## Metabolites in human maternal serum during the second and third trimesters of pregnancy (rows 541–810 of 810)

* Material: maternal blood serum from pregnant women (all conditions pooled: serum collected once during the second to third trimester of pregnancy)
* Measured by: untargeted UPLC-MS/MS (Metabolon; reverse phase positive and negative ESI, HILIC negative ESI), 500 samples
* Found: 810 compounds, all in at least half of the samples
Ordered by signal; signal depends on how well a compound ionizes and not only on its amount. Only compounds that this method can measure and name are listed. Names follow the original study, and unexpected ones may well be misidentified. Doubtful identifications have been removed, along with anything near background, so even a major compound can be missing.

| rank | molecule | found in |
| --- | --- | --- |
| 541 | Picolinoylglycine | 478/500 |
| 542 | DG 16:1_20:4 (tentative) | 378/500 |
| 543 | 2,3-Dihydroxyisovaleric acid | 449/500 |
| 544 | Pantoic acid | 477/500 |
| 545 | N-Palmitoyl serine | 478/500 |
| 546 | Thymol sulfate | 429/500 |
| 547 | 3-Hydroxyadipic acid (tentative) | 469/500 |
| 548 | Palmitoylethanolamide | 500/500 |
| 549 | DG 16:0_18:3 (tentative) | 360/500 |
| 550 | Guaiacol sulfate | 495/500 |
| 551 | Hydrocinnamic acid | 449/500 |
| 552 | gamma-Glu-Glu | 481/500 |
| 553 | 3-Hydroxystearic acid | 366/500 |
| 554 | N-Acetylglutamine | 487/500 |
| 555 | Tiglylcarnitine | 480/500 |
| 556 | Orotidine | 496/500 |
| 557 | gamma-Glu-Phe | 499/500 |
| 558 | FA 22:3 | 464/500 |
| 559 | Thyroxine | 500/500 |
| 560 | Cer 18:2;O2/16:0 (tentative) | 476/500 |
| 561 | 12-HHTrE | 475/500 |
| 562 | Uracil | 481/500 |
| 563 | 16-Hydroxyhexadecanoic acid | 500/500 |
| 564 | 2-Hydroxyadipic acid | 420/500 |
| 565 | N8-Acetylspermidine | 378/500 |
| 566 | N-Acetylphenylalanine | 500/500 |
| 567 | 3-Hydroxy-2-ethylpropionic acid | 500/500 |
| 568 | Xylose | 436/500 |
| 569 | MG 18:3 | 429/500 |
| 570 | FA 20:1;DC (tentative) | 485/500 |
| 571 | Octadecanedioic acid | 497/500 |
| 572 | 3-Hydroxydecanoic acid | 496/500 |
| 573 | 4-Ethylphenyl sulfate | 493/500 |
| 574 | Androstenediol monosulfate | 486/500 |
| 575 | CAR 26:1 (tentative) | 490/500 |
| 576 | gamma-Glu-Ile (tentative) | 499/500 |
| 577 | FA 24:6 | 469/500 |
| 578 | Cer 18:2;O2/18:0 (tentative) | 464/500 |
| 579 | Alliin | 445/500 |
| 580 | Biliverdin | 499/500 |
| 581 | PI 16:0_16:0 (tentative) | 413/500 |
| 582 | Campesterol | 468/500 |
| 583 | Hexadecanedioic acid | 499/500 |
| 584 | 6-Hydroxyindole sulfate | 498/500 |
| 585 | Glycochenodeoxycholic acid glucuronide | 482/500 |
| 586 | 14-HDoHE or 17-HDoHE | 438/500 |
| 587 | N,N-Dimethyl-5-aminovaleric acid | 461/500 |
| 588 | Pregnenetriol sulfate (tentative) | 498/500 |
| 589 | o-Cresol sulfate | 492/500 |
| 590 | N-Acetylcitrulline | 413/500 |
| 591 | 4-Hydroxyhippuric acid | 496/500 |
| 592 | Perfluorooctanoic acid | 497/500 |
| 593 | 6-Bromotryptophan | 498/500 |
| 594 | 3-Methylglutaric acid or 2-Methylglutaric acid | 433/500 |
| 595 | Ribitol | 494/500 |
| 596 | CAR 10:0;OH | 488/500 |
| 597 | gamma-CEHC | 500/500 |
| 598 | Fibrinopeptide B (1-12) | 454/500 |
| 599 | Cystathionine | 467/500 |
| 600 | Tridecenedioic acid (tentative) | 457/500 |
| 601 | Galactosylhydroxylysine | 492/500 |
| 602 | 2-Methylbutyrylglycine | 418/500 |
| 603 | Stearidonic acid | 436/500 |
| 604 | gamma-Glu-Cit (tentative) | 482/500 |
| 605 | Imidazolepropionic acid | 498/500 |
| 606 | Estriol 3-sulfate | 485/500 |
| 607 | 2-Aminoadipic acid | 488/500 |
| 608 | 1-Methyluric acid | 469/500 |
| 609 | LacCer 18:1;O2/22:0 (tentative) | 470/500 |
| 610 | Sphinganine 1-phosphate | 499/500 |
| 611 | beta-Sitosterol | 442/500 |
| 612 | Cysteine-glutathione disulfide | 358/500 |
| 613 | 2-Hydroxyisocaproic acid | 469/500 |
| 614 | N-Acetylalliin | 416/500 |
| 615 | Anthranilic acid | 476/500 |
| 616 | Cortisone | 498/500 |
| 617 | N-Acetyl-beta-alanine | 484/500 |
| 618 | Cer 18:0;O2/18:0 (tentative) | 405/500 |
| 619 | N2-Acetylornithine | 495/500 |
| 620 | CAR 20:4 | 470/500 |
| 621 | LPA 18:1 | 437/500 |
| 622 | Succinimide | 424/500 |
| 623 | 5alpha-Androstane-3beta,17beta-diol disulfate | 488/500 |
| 624 | CAR 22:6 (tentative) | 446/500 |
| 625 | 2-Methylcitric acid or Homocitric acid | 471/500 |
| 626 | 21-Hydroxypregnanolone monosulfate | 466/500 |
| 627 | Paraxanthine | 362/500 |
| 628 | Glycochenodeoxycholic acid 3-sulfate | 434/500 |
| 629 | Acetoacetic acid | 310/500 |
| 630 | S-Sulfocysteine | 498/500 |
| 631 | Tartaric acid | 466/500 |
| 632 | gamma-Carboxyglutamic acid | 500/500 |
| 633 | 2-Aminophenol sulfate | 480/500 |
| 634 | 5-Methyluridine | 496/500 |
| 635 | Cer 32:1;O2 (tentative) | 409/500 |
| 636 | 3-Methoxycatechol sulfate | 398/500 |
| 637 | 3-Hydroxypyridine sulfate | 439/500 |
| 638 | 3-Hydroxydodecanoic acid | 498/500 |
| 639 | 2-Hydroxynervonic acid (tentative) | 500/500 |
| 640 | Caffeic acid sulfate | 290/500 |
| 641 | 1,7-Dimethyluric acid | 446/500 |
| 642 | N-Acetylmethionine sulfoxide | 490/500 |
| 643 | Eicosanedioic acid | 500/500 |
| 644 | Eicosapentaenoylcholine | 347/500 |
| 645 | 7-Methylxanthine | 398/500 |
| 646 | 3-Hydroxyoctanoic acid | 462/500 |
| 647 | CAR 18:3 (tentative) | 408/500 |
| 648 | 2-Aminooctanoic acid | 496/500 |
| 649 | N5-Acetylornithine | 500/500 |
| 650 | MG 22:6 | 457/500 |
| 651 | Taurodeoxycholic acid 3-sulfate | 440/500 |
| 652 | 2-Hydroxyoctanoic acid | 486/500 |
| 653 | Tetradecanedioic acid | 497/500 |
| 654 | 3-Methylcatechol sulfate | 435/500 |
| 655 | 9-Hydroxystearic acid | 402/500 |
| 656 | CAR 20:3 (tentative) | 484/500 |
| 657 | Oleoyl ethanolamide | 486/500 |
| 658 | 4-Ethylcatechol sulfate | 444/500 |
| 659 | MG 15:0 | 346/500 |
| 660 | Fibrinopeptide A (2-15) | 474/500 |
| 661 | Valeric acid | 330/500 |
| 662 | 3beta-Hydroxy-5-cholestenoic acid | 484/500 |
| 663 | 1-Carboxyethylphenylalanine | 495/500 |
| 664 | Dopamine 3-O-sulfate | 498/500 |
| 665 | 1-Methylxanthine | 309/500 |
| 666 | 2-Hydroxy-3-methylpentanoic acid | 466/500 |
| 667 | Glycerophosphoinositol (tentative) | 431/500 |
| 668 | 3-Hydroxyhippuric acid | 441/500 |
| 669 | Cytidine | 491/500 |
| 670 | FA 16:1;DC (tentative) | 472/500 |
| 671 | Glycoursodeoxycholic acid | 452/500 |
| 672 | PE 16:0_16:0 (tentative) | 440/500 |
| 673 | 11beta-Hydroxyandrosterone 3-glucuronide | 473/500 |
| 674 | Cholic acid | 427/500 |
| 675 | Glycerophosphoserine (tentative) | 479/500 |
| 676 | Carbamoylaspartic acid | 455/500 |
| 677 | N4-Acetylcytidine | 470/500 |
| 678 | N2-Acetyl-N6-methyllysine | 369/500 |
| 679 | 2-Hydroxylauric acid | 494/500 |
| 680 | N6-Methyladenosine | 460/500 |
| 681 | N-Linoleoyl serine (tentative) | 462/500 |
| 682 | 6-Oxopiperidine-2-carboxylic acid | 463/500 |
| 683 | Oxindole | 389/500 |
| 684 | Nicotinamide N-oxide | 468/500 |
| 685 | 1-Carboxyethylvaline | 476/500 |
| 686 | LPC 24:0 | 411/500 |
| 687 | Isobutyrylglycine | 445/500 |
| 688 | Deoxycholic acid | 377/500 |
| 689 | 5alpha-Androstane-3alpha,17alpha-diol disulfate | 442/500 |
| 690 | beta-Citrylglutamic acid | 485/500 |
| 691 | N-Acetylvaline | 500/500 |
| 692 | 3-(3-Hydroxyphenyl)propanoic acid | 337/500 |
| 693 | 3-Methylcrotonylglycine | 433/500 |
| 694 | N-Acetyl-1-methylhistidine (tentative) | 422/500 |
| 695 | Pimeloylcarnitine or 3-Methyladipoylcarnitine | 355/500 |
| 696 | DG 14:0_18:1 or DG 16:0_16:1 (tentative) | 302/500 |
| 697 | Phosphoethanolamine | 265/500 |
| 698 | Spermidine | 436/500 |
| 699 | 3-(2-Hydroxyphenyl)propanoic acid | 410/500 |
| 700 | p-Cresol glucuronide (tentative) | 392/500 |
| 701 | Androsterone glucuronide | 462/500 |
| 702 | 3-Methylcytidine | 387/500 |
| 703 | Estriol 16-glucuronide | 469/500 |
| 704 | C-Glycosyltryptophan | 500/500 |
| 705 | 2-Hydroxymyristic acid | 348/500 |
| 706 | CAR 20:2 (tentative) | 466/500 |
| 707 | N6-Carboxymethyllysine | 317/500 |
| 708 | Nicotinamide riboside | 460/500 |
| 709 | Thr-Phe | 410/500 |
| 710 | N-Oleoyl serine | 485/500 |
| 711 | Ile-Gly | 400/500 |
| 712 | Isovalerylglycine | 434/500 |
| 713 | N-Formylphenylalanine | 475/500 |
| 714 | 2,4-Dimethylphenol sulfate or 2,5-Dimethylphenol sulfate | 423/500 |
| 715 | Sucrose | 378/500 |
| 716 | CAR 20:1 (tentative) | 416/500 |
| 717 | N-Formylanthranilic acid | 352/500 |
| 718 | Leu-Gln (tentative) | 321/500 |
| 719 | CAR 17:0 (tentative) | 437/500 |
| 720 | CAR 18:0;DC (tentative) | 408/500 |
| 721 | Dihydrothymine | 480/500 |
| 722 | Guanidoacetic acid | 497/500 |
| 723 | LPG 18:1 (tentative) | 306/500 |
| 724 | gamma-Glutamyl-2-aminobutyric acid | 361/500 |
| 725 | Propyl 4-hydroxybenzoate sulfate | 319/500 |
| 726 | Vanillylmandelic acid | 498/500 |
| 727 | Gentisic acid | 274/500 |
| 728 | 2-Furoylglycine | 426/500 |
| 729 | Phenylacetylcarnitine | 303/500 |
| 730 | Cinnamoylglycine | 371/500 |
| 731 | Dimethyl sulfone | 465/500 |
| 732 | CAR 18:1;DC (tentative) | 325/500 |
| 733 | Tiglylglycine | 271/500 |
| 734 | N-Acetyl-3-methylhistidine (tentative) | 396/500 |
| 735 | 7-Methyluric acid | 317/500 |
| 736 | LPG 16:0 (tentative) | 445/500 |
| 737 | MG 20:2 | 400/500 |
| 738 | N-Stearoylserine (tentative) | 455/500 |
| 739 | His-Ala | 416/500 |
| 740 | S-Carboxymethylcysteine | 375/500 |
| 741 | CAR 24:1 (tentative) | 373/500 |
| 742 | Phe-Gly | 357/500 |
| 743 | 2-Naphthol sulfate | 410/500 |
| 744 | 4-Hydroxyphenylpyruvic acid | 356/500 |
| 745 | 1,3,7-Trimethyluric acid | 317/500 |
| 746 | AMP | 474/500 |
| 747 | Taurochenodeoxycholic acid 3-sulfate | 331/500 |
| 748 | 2-Hydroxybehenic acid | 476/500 |
| 749 | Salicyluric acid | 354/500 |
| 750 | Lanthionine | 356/500 |
| 751 | N-Acetyl-2-aminooctanoic acid (tentative) | 453/500 |
| 752 | 1,3-Dimethyluric acid | 344/500 |
| 753 | 15-HETE | 320/500 |
| 754 | Glycerophosphoglycerol | 349/500 |
| 755 | Azelaoyltaurine | 294/500 |
| 756 | 12,13-DiHOME | 334/500 |
| 757 | Indoleacetyl glutamine | 334/500 |
| 758 | Methyl glucopyranoside | 381/500 |
| 759 | Methyl indole-3-acetate | 256/500 |
| 760 | PE 16:0_18:0 (tentative) | 267/500 |
| 761 | 1-Carboxyethylleucine | 381/500 |
| 762 | LPG 18:2 (tentative) | 354/500 |
| 763 | Docosanedioic acid | 436/500 |
| 764 | Riboflavin | 422/500 |
| 765 | N-Palmitoylglycine | 401/500 |
| 766 | Glycohyocholic acid | 360/500 |
| 767 | Estriol 3-glucuronide | 356/500 |
| 768 | 5alpha-Androstane-3beta,17alpha-diol disulfate | 286/500 |
| 769 | Guanidinosuccinic acid | 269/500 |
| 770 | Corticosterone | 424/500 |
| 771 | Dihydroorotic acid | 275/500 |
| 772 | N-Acetylaspartylglutamic acid | 362/500 |
| 773 | 2-Hydroxyeicosanoic acid (tentative) | 377/500 |
| 774 | Cytosine | 318/500 |
| 775 | CAR 9:0 | 375/500 |
| 776 | Deoxyuridine | 402/500 |
| 777 | 12-HEPE | 300/500 |
| 778 | Tyramine O-sulfate | 332/500 |
| 779 | 4-Vinylguaiacol sulfate | 253/500 |
| 780 | Methyl phosphate | 404/500 |
| 781 | Dihydrouracil | 261/500 |
| 782 | Deoxyinosine | 280/500 |
| 783 | Etiocholanolone glucuronide | 332/500 |
| 784 | Linoleoyl ethanolamide | 365/500 |
| 785 | Guanine | 335/500 |
| 786 | 9,10-DiHOME | 277/500 |
| 787 | Val-Gly | 251/500 |
| 788 | Eugenol sulfate | 267/500 |
| 789 | SPB 16:1;O2 (tentative) | 320/500 |
| 790 | CAR 3:0;DC | 294/500 |
| 791 | 5alpha-Androstane-3alpha,17beta-diol disulfate | 275/500 |
| 792 | Lithocholic acid sulfate | 268/500 |
| 793 | Ursodeoxycholic acid | 259/500 |
| 794 | Xanthosine | 321/500 |
| 795 | N-Oleoyl taurine | 267/500 |
| 796 | Hexanoylglutamine | 300/500 |
| 797 | 3,7-Dimethyluric acid | 276/500 |
| 798 | 5alpha-Androstan-3alpha,17alpha-diol monosulfate | 314/500 |
| 799 | Hyocholic acid | 273/500 |
| 800 | Saccharopine | 265/500 |
| 801 | 2'-O-Methyluridine | 339/500 |
| 802 | LPG 18:0 | 271/500 |
| 803 | N-Acetyltryptophan | 327/500 |
| 804 | N6-Carbamoylthreonyladenosine | 325/500 |
| 805 | Cortolone glucuronide | 278/500 |
| 806 | 4-Methoxyphenol sulfate | 262/500 |
| 807 | N-Acetylisoleucine | 273/500 |
| 808 | 1-Carboxyethylisoleucine | 265/500 |
| 809 | Cysteic acid | 251/500 |
| 810 | Retinal | 286/500 |